**Flavonoids and tannins detected in petals of Rosa chinensis**

Petals were collected from China rose plants with normal pink flowers and from a white-flowered mutant, to study the chemistry behind flower colour. Extracts were analysed by widely targeted liquid chromatography–tandem mass spectrometry, with compounds assigned against a flavonoid reference library. Anthocyanins are the main red and pink pigments of rose petals, while flavonols, flavan-3-ols and tannins are largely colourless co-pigments and defence compounds.

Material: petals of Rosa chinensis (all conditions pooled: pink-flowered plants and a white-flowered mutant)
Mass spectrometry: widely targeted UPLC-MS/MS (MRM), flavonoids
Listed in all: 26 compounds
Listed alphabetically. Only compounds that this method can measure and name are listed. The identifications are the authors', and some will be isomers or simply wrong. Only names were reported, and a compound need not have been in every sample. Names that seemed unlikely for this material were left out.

Afzelin
Astragalin (tentative)
Avicularin (tentative)
Catechin
Cyanidin 3,5-O-diglucoside (tentative)
Cyanidin 3-glucoside
Ellagic acid
Epicatechin
Hyperoside (tentative)
Isoquercitrin
Kaempferol
Kaempferol 3-O-rutinoside (tentative)
Naringenin chalcone
Pedunculagin (tentative)
Pelargonidin 3-O-glucoside
Procyanidin B1
Procyanidin B2
Procyanidin B3
Procyanidin C1
Quercetin
Quercetin 3-O-glucuronide
Quercitrin
Rugosin A
Rutin (tentative)
Tellimagrandin I
Tiliroside (tentative)

The list covers the main branches of flavonoid metabolism. It includes the anthocyanins cyanidin 3,5-O-diglucoside, cyanidin 3-glucoside and pelargonidin 3-O-glucoside, kaempferol and quercetin glycosides, catechin, epicatechin and B-type procyanidins, and the chalcone precursor naringenin chalcone. Ellagitannins such as rugosin A, tellimagrandin I and pedunculagin, characteristic of the rose family, are also present. The names come from pink and white flowers together, so they say nothing about which colour form contains each compound, and several are tentative assignments.